**TG 14:0_32:0**

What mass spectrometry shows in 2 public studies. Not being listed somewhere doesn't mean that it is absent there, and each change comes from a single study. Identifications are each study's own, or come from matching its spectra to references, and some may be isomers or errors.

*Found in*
N/TERT-1 cells (Homo sapiens) — 1 study
EO771 cells (Mus musculus) — 1 study

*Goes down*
palmitoleic acid (5 µM, 2 days) vs DMSO [mouse EO771 breast cancer cells]: 3.8x (n=3)